Title: Metabolites detected in vancomycin-resistant Enterococcus faecalis biofilm cells (negative-mode LC-MS)

Mature biofilms of vancomycin-resistant Enterococcus faecalis were grown for 24 h and then exposed for 10 h to pseudodesmin A or to the DMSO vehicle. Pseudodesmin A is a cyclic lipopeptide made by Pseudomonas tolaasii, and this study tested it for activity against biofilms. Washed cell pellets were extracted with methanol and water and analysed by untargeted reverse-phase LC-MS in negative ion mode. This page lists the compounds identified across treated and control samples together.

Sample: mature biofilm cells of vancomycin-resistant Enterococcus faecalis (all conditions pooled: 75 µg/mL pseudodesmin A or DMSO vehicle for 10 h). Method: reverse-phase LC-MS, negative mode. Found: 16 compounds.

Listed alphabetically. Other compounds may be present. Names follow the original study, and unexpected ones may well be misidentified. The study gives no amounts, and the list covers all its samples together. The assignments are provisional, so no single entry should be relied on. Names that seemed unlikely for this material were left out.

Asp-Glu
Asp-Phe
Aspartic acid
ATP
Coenzyme A
FAD
Glutathione disulfide
Histidine
Lysine
Malic acid
N-Acetylalanine
Thymidine
UDP-galactose
UTP
Val-Leu
Xanthosine 5'-monophosphate

The list is dominated by central metabolites: nucleotides and nucleotide sugars (ATP, UTP, XMP, UDP-galactose), cofactors (coenzyme A, FAD), amino acids and small dipeptides. Oxidized glutathione is also present.